**Lipid mediators in bronchoalveolar lavage fluid of C57BL/6 mice 3 days after influenza X31 infection**

Mice were infected in the airways with 200,000 plaque-forming units of X31, a reassortant influenza A virus carrying H3N2 haemagglutinin and neuraminidase from A/Aichi/2/68 on a PR8 backbone, and airway lavage fluid was collected 3 days later. A targeted LC-MS/MS panel quantified free polyunsaturated fatty acids and the oxylipins made from them by cyclooxygenase, lipoxygenase and cytochrome P450 pathways.

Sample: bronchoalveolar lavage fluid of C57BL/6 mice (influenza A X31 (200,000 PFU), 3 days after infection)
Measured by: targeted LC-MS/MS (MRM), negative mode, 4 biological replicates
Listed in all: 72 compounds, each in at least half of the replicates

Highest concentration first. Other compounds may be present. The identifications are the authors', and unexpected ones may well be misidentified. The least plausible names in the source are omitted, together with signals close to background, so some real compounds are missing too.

| Rank | Name | Detected in |
| --- | --- | --- |
| 1 | Arachidonic acid | 4/4 |
| 2 | Adrenic acid | 4/4 |
| 3 | 11-HETE | 4/4 |
| 4 | 9-HODE | 4/4 |
| 5 | 9,10-DiHOME | 4/4 |
| 6 | Prostaglandin E2 | 4/4 |
| 7 | 6-keto-Prostaglandin F1alpha | 4/4 |
| 8 | 15-keto-PGF2alpha | 4/4 |
| 9 | 12,13-DiHOME | 4/4 |
| 10 | 19,20-DiHDPA | 4/4 |
| 11 | 13,14-Dihydro-15-keto-PGE2 | 4/4 |
| 12 | 6,15-Diketo-13,14-dihydro-PGF1a | 4/4 |
| 13 | 12,13-EpOME | 4/4 |
| 14 | 13-HODE | 4/4 |
| 15 | 17-HDoHE | 4/4 |
| 16 | LTE4 | 4/4 |
| 17 | Prostaglandin F1alpha | 4/4 |
| 18 | 13-OxoODE | 4/4 |
| 19 | 12-HHTrE | 4/4 |
| 20 | 12-HETE | 4/4 |
| 21 | Prostaglandin F2alpha | 4/4 |
| 22 | 9,10-EpOME | 4/4 |
| 23 | 13,14-Dihydro-15-keto-PGD2 | 4/4 |
| 24 | 14,15-EET | 4/4 |
| 25 | 15-Keto-prostaglandin E2 | 4/4 |
| 26 | 19-HETE | 4/4 |
| 27 | 15-HETE | 4/4 |
| 28 | 14-HDoHE | 4/4 |
| 29 | Prostaglandin B2 | 4/4 |
| 30 | 20-HDoHE | 4/4 |
| 31 | PGD2 | 4/4 |
| 32 | HXB3 | 4/4 |
| 33 | 8-HDoHE | 4/4 |
| 34 | 5-HETE | 4/4 |
| 35 | 12-HEPE | 4/4 |
| 36 | 13-HDoHE | 4/4 |
| 37 | 16-HDoHE | 4/4 |
| 38 | 19(20)-EpDPE | 4/4 |
| 39 | 4-HDoHE | 4/4 |
| 40 | 9-HOTrE | 4/4 |
| 41 | 14,15-DiHETrE | 4/4 |
| 42 | 5,6-EET | 4/4 |
| 43 | 8-HETE | 4/4 |
| 44 | 8,9-DiHETrE | 4/4 |
| 45 | 11,12-DiHETrE | 4/4 |
| 46 | 13-HOTrE(gamma) | 4/4 |
| 47 | 11-trans-LTE4 | 4/4 |
| 48 | 18-HETE | 4/4 |
| 49 | 15-HETrE | 4/4 |
| 50 | 20-Hydroxy-LTB4 | 4/4 |
| 51 | 13-HOTrE | 4/4 |
| 52 | Prostaglandin E1 | 4/4 |
| 53 | 7-HDoHE | 4/4 |
| 54 | 10-HDoHE | 4/4 |
| 55 | 5-oxoETE | 4/4 |
| 56 | 11-HDoHE | 4/4 |
| 57 | 5,6-DHET | 4/4 |
| 58 | 8,9-EET | 4/4 |
| 59 | Prostaglandin J2 | 4/4 |
| 60 | 11,12-EET | 4/4 |
| 61 | 15-HEPE | 4/4 |
| 62 | LTC4 | 4/4 |
| 63 | 18-HEPE | 4/4 |
| 64 | Prostaglandin A2 | 3/4 |
| 65 | LTB4 | 4/4 |
| 66 | LTD4 | 3/4 |
| 67 | 6-trans-LTB4 | 4/4 |
| 68 | tetranor-12R-HETE | 4/4 |
| 69 | 15-keto-PGF1alpha | 2/4 |
| 70 | 8-HETrE | 4/4 |
| 71 | 12-epi-LTB4 | 4/4 |
| 72 | 6-trans-12-epi-Leukotriene B4 | 4/4 |

Arachidonic acid makes up most of the measured signal. The leading oxidized products include 11-HETE, prostaglandin E2, the prostacyclin breakdown product 6-keto-PGF1alpha and 15-keto-PGF2alpha, pointing to active cyclooxygenase metabolism early in infection. Infection brings immune cells and plasma exudate into the airspace, and these contribute to what the lavage contains.